**Proanthocyanidin dimer**

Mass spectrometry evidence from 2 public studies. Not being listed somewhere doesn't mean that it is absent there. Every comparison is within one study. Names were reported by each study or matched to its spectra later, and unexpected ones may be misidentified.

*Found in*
* bark (Acacia mearnsii); 1 study
* berry (Vitis vinifera); 1 study

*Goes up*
* ripe berries of Vitis vinifera cv. Corvina clone 48 from vineyards near Verona | 2007 vintage vs 2006 vintage, ripe berries from vineyard AM | 3.4× (n=3)